3-Hydroxy-12-ketolithocholic acid

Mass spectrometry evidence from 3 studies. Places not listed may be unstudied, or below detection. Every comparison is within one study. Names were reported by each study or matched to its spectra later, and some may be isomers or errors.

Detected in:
- colon contents (Mus musculus)  1 study
- feces (Mus musculus)  1 study
- intestinal contents (Rattus norvegicus)  1 study